PC 31:1

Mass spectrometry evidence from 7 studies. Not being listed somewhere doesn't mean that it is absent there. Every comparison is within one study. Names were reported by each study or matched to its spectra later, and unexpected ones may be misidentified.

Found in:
* young adult (Caenorhabditis elegans)	1 study
* blood plasma (Homo sapiens)	1 study
* breast milk (Homo sapiens)	1 study
* blood serum (Homo sapiens)	1 study
* monocyte-derived macrophages (Homo sapiens with Mycobacterium tuberculosis)	1 study
* ovary (Mytilus edulis)	1 study
* testis (Mytilus edulis)	1 study

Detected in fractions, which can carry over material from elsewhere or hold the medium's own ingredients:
* retina, photoreceptor outer segments (Danio rerio)	1 study